Title: Seed metabolite differences between soybean cultivars Liaodou 90 and Liaodou 84 at R6

Developing seeds at the R6 stage were compared between two field-grown soybean cultivars: Liaodou 90, bred for high seed oil, and Liaodou 84, bred for high seed protein. Seed extracts were profiled by untargeted reverse-phase LC-MS in negative ion mode. Because the two cultivars differ across their whole genetic background, differences cannot be assigned to the oil or protein trait alone.

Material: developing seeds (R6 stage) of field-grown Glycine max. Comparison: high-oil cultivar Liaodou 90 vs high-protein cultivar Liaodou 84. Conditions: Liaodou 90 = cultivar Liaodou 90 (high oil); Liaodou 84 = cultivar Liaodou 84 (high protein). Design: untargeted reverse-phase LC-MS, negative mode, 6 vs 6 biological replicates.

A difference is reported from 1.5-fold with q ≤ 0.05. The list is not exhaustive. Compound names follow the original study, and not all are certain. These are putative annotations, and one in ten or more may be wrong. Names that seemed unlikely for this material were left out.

Of 31 compounds compared, 17 were higher and 1 lower in “Liaodou 90” than in “Liaodou 84”.

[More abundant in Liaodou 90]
  9-OxoODE [7.3×, 6/6 agree, q=3e-10]
  LPE 18:3 [3.8×, 6/6 agree, q=9e-08]
  LPE 18:1 [3.5×, 6/6 agree, q=5e-08]
  UMP [3.3×, 6/6 agree, q=2e-09]
  LPC 18:3 [3.1×, 6/6 agree, q=1e-06]
  N-Acetylglutamic acid [2.9×, 6/6 agree, q=0.003]
  LPE 18:2 [2.8×, 6/6 agree, q=9e-05]
  Azelaic acid [2.2×, 6/6 agree, q=5e-08]
  3-Phosphoglyceric acid [2.1×, 6/6 agree, q=0.0002]
  Glucose 6-phosphate [2.1×, 6/6 agree, q=7e-07]
  Threonic acid [2.1×, 6/6 agree, q=1e-08]
  2-Isopropylmalic acid [2×, 6/6 agree, q=7e-09]
  Abscisic acid [1.7×, 6/6 agree, q=7e-07]
  Salicylic acid [1.7×, 6/6 agree, q=0.001]
  UDP [1.6×, 6/6 agree, q=6e-05]
  Glucose [1.6×, 6/6 agree, q=0.03]
  Malonic acid [1.6×, 6/6 agree, q=1e-07]

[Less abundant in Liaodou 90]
  Xanthosine [2.9×, 6/6 agree, q=5e-11]

Several lysophospholipids carrying C18 unsaturated chains (LPE 18:3, 18:1 and 18:2, LPC 18:3) and the oxidized linoleic acid product 9-OxoODE are higher in Liaodou 90 seeds, which fits a cultivar with more active lipid metabolism. Glycolytic intermediates such as glucose 6-phosphate and 3-phosphoglyceric acid are modestly higher as well, while xanthosine is lower. The replicates are subsamples of a few field plots per cultivar, so plot effects may contribute.